## Metabolites of leaf 9 from unwounded, DMSO-treated Arabidopsis thaliana Col-0 plants

This sample is leaf 9 of Arabidopsis thaliana Col-0 rosettes in which only leaf 8 received a surface application of DMSO, the solvent control for the JA-Ile synthesis inhibitor jarin-1. No leaf was wounded. Leaves were collected individually, freeze-dried, extracted in methanol with acetate buffer and analysed by untargeted reverse-phase LC-MS in positive ion mode.

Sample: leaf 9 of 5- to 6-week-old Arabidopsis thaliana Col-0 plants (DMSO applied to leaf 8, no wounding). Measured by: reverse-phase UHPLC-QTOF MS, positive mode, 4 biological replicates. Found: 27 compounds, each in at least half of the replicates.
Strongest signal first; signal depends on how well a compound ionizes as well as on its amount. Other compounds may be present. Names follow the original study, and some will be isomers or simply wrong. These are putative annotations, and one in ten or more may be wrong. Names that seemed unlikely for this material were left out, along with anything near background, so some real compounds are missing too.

| rank | name | seen in |
| --- | --- | --- |
| 1 | Kaempferitrin | 4/4 |
| 2 | Sucrose | 4/4 |
| 3 | Glutathione | 4/4 |
| 4 | Glutamine | 4/4 |
| 5 | Glutamic acid | 4/4 |
| 6 | LPE 18:2 | 4/4 |
| 7 | LPC 18:3 | 4/4 |
| 8 | Glucoraphanin | 4/4 |
| 9 | Phosphocholine | 4/4 |
| 10 | LPE 16:0 | 4/4 |
| 11 | Phenylalanine | 4/4 |
| 12 | 8-Methylsulfinyloctyl glucosinolate | 4/4 |
| 13 | Phytosphingosine | 4/4 |
| 14 | Tryptophan | 4/4 |
| 15 | 8-Methylsulfinyloctyl isothiocyanate | 4/4 |
| 16 | Salicylic acid 2-O-glucoside | 4/4 |
| 17 | Adenine | 4/4 |
| 18 | Afzelin | 4/4 |
| 19 | Indole-3-carboxylic acid | 4/4 |
| 20 | Isoleucine | 4/4 |
| 21 | Tyrosine | 4/4 |
| 22 | Pantothenic acid | 4/4 |
| 23 | Scopoletin | 4/4 |
| 24 | 4-Methoxyindole-3-carbaldehyde | 4/4 |
| 25 | Adenosine | 4/4 |
| 26 | Guanine | 2/4 |
| 27 | 7-Methylsulfinylheptyl isothiocyanate | 3/4 |

The flavonol glycoside kaempferitrin and sucrose dominate the signal, with glutathione, glutamine and glutamate next. Lysophospholipids (LPC 18:3, LPE 18:2, LPE 16:0) and the methionine-derived glucosinolate glucoraphanin are prominent, as expected for rosette leaf tissue.